TG 52:3

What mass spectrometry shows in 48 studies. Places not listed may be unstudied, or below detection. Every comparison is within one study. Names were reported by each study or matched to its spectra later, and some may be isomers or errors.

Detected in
* blood plasma (Homo sapiens) [6 studies]
* liver (Mus musculus) [3 studies]
* blood plasma (Mus musculus) [2 studies]
* whole body (Anopheles coluzzii with Plasmodium falciparum) [1 study]
* seedling (Arabidopsis thaliana) [1 study]
* young adult (Caenorhabditis elegans) [1 study]
* adult (Caenorhabditis elegans) [1 study]
* seed (Chenopodium album) [1 study]
* seed (Chenopodium formosanum) [1 study]
* seed (Chenopodium quinoa) [1 study]
* head (Drosophila melanogaster) [1 study]
* blood plasma (Gadus morhua) [1 study]
* Huh7 cells (Homo sapiens) [1 study]
* aortic valve (Homo sapiens) [1 study]
* HEK293T cells (Homo sapiens) [1 study]
* skeletal muscle (Homo sapiens) [1 study]
* heart left ventricle (Homo sapiens) [1 study]
* neuroblastoma PDX-derived organoid cells (Homo sapiens) [1 study]
* urine (Homo sapiens) [1 study]
* breast milk (Homo sapiens) [1 study]
* SH-SY5Y cells (Homo sapiens) [1 study]
* saliva (Homo sapiens) [1 study]
* blood serum (Homo sapiens) [1 study]
* esophageal squamous cell carcinoma cells (Homo sapiens) [1 study]
* OVCAR-8 cells (Homo sapiens) [1 study]
* monocyte-derived macrophages (Homo sapiens with Mycobacterium tuberculosis) [1 study]
* embryonic fibroblasts (Mus musculus) [1 study]
* gastrocnemius muscle (Mus musculus) [1 study]
* C2C12 cells (Mus musculus) [1 study]
* heart (Mus musculus) [1 study]
* inner ear (Mus musculus) [1 study]
* brown adipose tissue (Mus musculus) [1 study]
* bone marrow-derived megakaryocytes (Mus musculus) [1 study]
* alveolar macrophages (Mus musculus) [1 study]
* ovary (Mytilus edulis) [1 study]
* testis (Mytilus edulis) [1 study]
* left ventricle (Papio anubis) [1 study]
* liver (Rattus norvegicus) [1 study]
* cultured cells (Saccharomyces cerevisiae) [1 study]
* cultured cells (Schizosaccharomyces pombe) [1 study]
* leaf (Solanum lycopersicum) [1 study]
* fruit pericarp (Solanum lycopersicum) [1 study]
* berry (Vitis vinifera) [1 study]
* ocean water column (microbial community) [1 study]

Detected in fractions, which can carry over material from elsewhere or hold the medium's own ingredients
* liver, microsomes (Gadus morhua) [1 study]
* Huh7 cells, Golgi apparatus (Homo sapiens) [1 study]
* blood plasma, very-low-density lipoproteins (Homo sapiens) [1 study]
* brain, synaptic junctions (Mus musculus) [1 study]

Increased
* day 7 vs day 1 of megakaryocyte differentiation — megakaryocytes differentiated in culture with thrombopoietin from bone marrow cells of C57BL/6J mice — 3.2× (n=3)
* day 7 thrombopoietin culture vs freshly isolated day 0 — megakaryocytes from bone marrow of C57BL/6J mice — 3.7× (n=3)
* 200 mM NaCl (24 h) vs no NaCl, wild type — whole 11-day-old Arabidopsis thaliana seedlings grown on agar plates — 2× (n=5)
* ahp2,3,5 triple mutant vs wild type, without NaCl — whole 11-day-old Arabidopsis thaliana seedlings grown on agar plates — 2× (n=5)

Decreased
* TOFA (8 h) vs DMSO — SV40 large T-immortalized mouse embryonic fibroblasts — 2.4× (n=3)
* TOFA plus erastin vs erastin alone (8 h) — SV40 large T-immortalized mouse embryonic fibroblasts — 3.5× (n=3)
* hepatocyte PGC-1α4 overexpression vs Alb-Cre control, females on MASLD diet — liver of female mice fed a high-fat, high-fructose, cholesterol-rich diet — 2.3× (n=10)
* OPC-163493 2 mg/kg/day (2 weeks) vs vehicle, both on a high-fat diet — liver of high-fat-diet-fed Sprague Dawley rats — 3.1× (n=18)
* OPC-163493 4 mg/kg/day (2 weeks) vs vehicle, both on a high-fat diet — liver of high-fat-diet-fed Sprague Dawley rats — 2.9× (n=18)

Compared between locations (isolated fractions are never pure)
* ovary vs testis — Mytilus edulis — 5.8× higher (n=43)